## Lipids identified in cell pellets of cultured Microcystis phycospheres by reversed-phase LC-MS in negative mode

Twelve Microcystis strains were isolated from a suburban pond near Paris during a bloom. Each was kept as a non-axenic culture together with its associated heterotrophic bacteria, a simplified 'phycosphere' community. The cultures were grown in BG11 medium, and their lyophilised cell pellets were extracted and profiled by reversed-phase LC-MS in negative ionisation mode. Because the cultures are non-axenic, compounds may come from the cyanobacterium or from its bacterial partners.

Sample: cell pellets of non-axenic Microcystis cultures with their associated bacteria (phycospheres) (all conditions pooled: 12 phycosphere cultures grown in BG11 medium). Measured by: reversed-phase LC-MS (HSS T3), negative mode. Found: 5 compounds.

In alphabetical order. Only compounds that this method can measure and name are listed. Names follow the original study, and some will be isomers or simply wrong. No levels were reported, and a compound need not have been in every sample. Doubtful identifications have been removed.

• PG 16:0_18:3
• SQDG 14:0_16:0
• SQDG 16:0_18:2
• SQDG 16:0_18:3
• Stearic acid

Phosphatidylglycerol and several sulfoquinovosyldiacylglycerols (SQDG) were identified. Both lipid classes are characteristic components of cyanobacterial thylakoid membranes, and the SQDG species carry palmitate paired with shorter or polyunsaturated acyl chains. The list gives names only, so it says nothing about relative amounts.